## Metabolites in empty-vector control human nasopharyngeal carcinoma HONE-1 cells, positive-ion LC-MS

HONE-1 nasopharyngeal carcinoma cells carrying an empty expression vector serve as the control for IDH1-overexpressing cells. IDH1 is a cytosolic enzyme that converts isocitrate to α-ketoglutarate. The cells were exposed to saline vehicle for 36 hours, extracted in cold methanol and profiled by untargeted positive-mode LC-MS.

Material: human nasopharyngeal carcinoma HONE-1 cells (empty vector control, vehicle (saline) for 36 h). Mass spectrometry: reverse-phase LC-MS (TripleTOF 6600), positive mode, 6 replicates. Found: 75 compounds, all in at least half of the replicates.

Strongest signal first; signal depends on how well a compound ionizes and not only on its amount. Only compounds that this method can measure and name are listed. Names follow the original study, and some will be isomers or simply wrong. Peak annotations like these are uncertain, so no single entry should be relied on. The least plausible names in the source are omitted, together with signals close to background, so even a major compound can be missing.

* LPC 18:1
* LPC 16:0
* PC 16:0_16:1
* LPC O-16:0
* LPE 18:1
* LPC 16:1
* LPE 16:0
* LPC P-16:0
* Hypoxanthine
* PC 14:0_16:0
* Nicotinamide
* Phenylalanine
* MG 18:2
* LPC O-18:0
* Sphingosine
* LPE 16:1
* LPC 18:2
* LPC O-18:1
* LPC 14:0
* Adenosine
* Sphinganine
* CAR 4:0
* AMP
* Isoleucine
* LPC 22:6
* Creatine
* LPC 20:4
* Phosphocholine
* NAD+
* LPE 18:2
* Arginine
* Choline
* Tyrosine
* ADP-ribose
* Inosine
* FAD
* LPC 22:5
* S-Adenosylhomocysteine
* LPC 20:3
* Pantothenic acid
* Guanosine
* Uridine
* Glutamic acid
* 5'-Methylthioadenosine
* CAR 2:0
* Proline
* UDP
* CAR 5:0
* CAR 16:0
* UMP
* Methionine
* Glutathione disulfide
* MG 18:1
* CMP
* CAR 16:1
* CAR 3:0
* Carnitine
* Pyroglutamic acid
* CAR 18:0
* GMP
* Riboflavin
* Glycerophosphocholine
* MG 14:0
* TG 16:0_18:2_18:2
* CAR 18:1
* dAMP
* 3-Methyl-2-oxobutanoic acid
* Asp-Leu
* MG 16:0
* N-Acetylaspartic acid
* Succinyladenosine
* FMN
* Alanine
* dTMP
* Thr-Phe

Lysophosphatidylcholines dominate the top of the list, which is typical of positive-mode detection of membrane lipid species. Acylcarnitines of several chain lengths and purine nucleosides are also detected.